# TG 56:0

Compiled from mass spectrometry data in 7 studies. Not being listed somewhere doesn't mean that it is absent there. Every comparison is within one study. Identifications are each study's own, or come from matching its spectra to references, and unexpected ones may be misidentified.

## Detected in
• seed (Chenopodium album) [1 study]
• seed (Chenopodium formosanum) [1 study]
• seed (Chenopodium quinoa) [1 study]
• heart left ventricle (Homo sapiens) [1 study]
• breast milk (Homo sapiens) [1 study]
• blood plasma (Homo sapiens) [1 study]
• esophageal squamous cell carcinoma cells (Homo sapiens) [1 study]
• monocyte-derived macrophages (Homo sapiens with Mycobacterium tuberculosis) [1 study]
• cultured cells (Mycolicibacterium smegmatis) [1 study]